## PRPP

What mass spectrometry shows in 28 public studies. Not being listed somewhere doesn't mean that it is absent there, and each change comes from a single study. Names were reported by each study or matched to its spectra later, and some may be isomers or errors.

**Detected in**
cultured cells (Schizosaccharomyces pombe) — 3 studies
gastrocnemius muscle (Mus musculus) — 2 studies
liver (Mus musculus) — 2 studies
quadriceps muscle (Mus musculus) — 2 studies
cultured cells (Escherichia coli) — 1 study
H1792 cells (Homo sapiens) — 1 study
iPSC-derived neurons (Homo sapiens) — 1 study
B cells (Homo sapiens with Human gammaherpesvirus 4) — 1 study
PC-3M cells (Homo sapiens) — 1 study
patient-derived xenograft tumor (Homo sapiens with Mus musculus) — 1 study
SCC13 cells (Homo sapiens) — 1 study
small cell lung cancer cells (Homo sapiens) — 1 study
Lu-139 xenograft tumor (Homo sapiens with Mus musculus) — 1 study
xenograft tumor (Homo sapiens with Mus musculus) — 1 study
red blood cells (Homo sapiens) — 1 study
Panc 10.05 cells (Homo sapiens) — 1 study
bone marrow-derived dendritic cells (Mus musculus) — 1 study
J2 macrophages (Mus musculus) — 1 study
J2 macrophages (Mus musculus with Cowpox virus) — 1 study
lens fiber cells (Mus musculus) — 1 study
skeletal muscle (Mus musculus) — 1 study
prostate (Mus musculus) — 1 study
brain (Mus musculus) — 1 study
bone marrow-derived macrophages (Mus musculus) — 1 study
NRK-49F cells (Rattus norvegicus) — 1 study
leaf (Solanum habrochaites) — 1 study
glandular trichome (Solanum habrochaites) — 1 study
leaf (Solanum lycopersicum) — 1 study
glandular trichome (Solanum lycopersicum) — 1 study
cultured cells (Streptococcus pneumoniae) — 1 study

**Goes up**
spxB mutant vs wild type [Streptococcus pneumoniae D39 cells grown in chemically defined medium]: 2.3× (n=6)

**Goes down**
creatine supplementation vs none, both LPS-stimulated in dialyzed-serum medium [LPS-stimulated bone marrow-derived dendritic cells of mice]: 3.2× (n=3)
manganese stress vs untreated [Streptococcus pneumoniae D39 cells grown in chemically defined medium]: 2.7× (n=6)
30 min nitrogen starvation vs before starvation [wild-type Schizosaccharomyces pombe 972 h- cells grown in EMM2 medium]: 30× (n=3)
Hi-MYC vs wild type, both on control diet [dorsolateral prostate lobes of 24-week-old FVB mice]: 2.1× (n=6)